# Metabolites in the hippocampus of aged mice given an olive oil vehicle

Hippocampal tissue was dissected from old mice that received olive oil alone. These mice served as the vehicle controls in a study testing whether sesaminol or selected gut bacteria improve cognition through tryptophan metabolites acting on the aryl hydrocarbon receptor. Metabolites were extracted and profiled by untargeted liquid chromatography–mass spectrometry in positive ion mode.

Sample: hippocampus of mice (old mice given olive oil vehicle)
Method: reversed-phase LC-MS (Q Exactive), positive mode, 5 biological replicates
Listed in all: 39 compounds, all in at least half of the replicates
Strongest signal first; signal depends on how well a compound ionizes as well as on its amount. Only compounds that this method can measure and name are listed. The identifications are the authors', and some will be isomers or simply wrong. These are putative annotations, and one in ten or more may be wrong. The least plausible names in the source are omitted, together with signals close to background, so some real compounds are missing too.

Rank,Molecule
1,Hypoxanthine
2,Phosphocholine
3,Methionine sulfoxide
4,Aspartic acid
5,Carnitine
6,Glutamine
7,Nicotinamide
8,Methionine
9,SM 18:1;O2/16:0
10,Arginine
11,Taurine
12,Leucine
13,GABA
14,Cytosine
15,Lysine
16,Glycerophosphocholine
17,N-Acetylneuraminic acid
18,N6-Methyllysine
19,gamma-Glu-Ala
20,Glutamic acid
21,Spermidine
22,Phosphocreatine
23,1-Methylhistidine
24,Citrulline
25,Acetylcholine
26,Serine
27,Glucose 6-phosphate
28,5-Hydroxyindoleacetic acid
29,ADP
30,gamma-Glu-Glu
31,UDP-N-acetylgalactosamine
32,Ornithine
33,Thiamine
34,UDP
35,Phenylalanine
36,Thiamine pyrophosphate
37,Spermine
38,NADP+
39,Gly-Leu

Neurotransmitter-related compounds are detected, including GABA, acetylcholine and glutamic acid, alongside phosphocreatine, taurine and the serotonin breakdown product 5-hydroxyindoleacetic acid. Hypoxanthine can build up from the breakdown of purine nucleotides after death, and methionine sulfoxide can form by oxidation during handling, so their high ranks may partly reflect sample processing.